2-Methoxy-4-vinylphenol

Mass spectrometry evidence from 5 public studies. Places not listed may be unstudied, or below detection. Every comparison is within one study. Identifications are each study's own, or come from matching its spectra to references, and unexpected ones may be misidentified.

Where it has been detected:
• feces (Ailuropoda melanoleuca)  1 study
• bud (Lycium barbarum)  1 study
• leaf (Nicotiana tabacum)  1 study
• wine (Vitis vinifera with Saccharomyces cerevisiae with Torulaspora delbrueckii with Lachancea thermotolerans with Pichia kluyveri with Metschnikowia pulcherrima with Starmerella bacillaris with Kazachstania aerobia)  1 study
• wine (Vitis vinifera with Saccharomyces cerevisiae)  1 study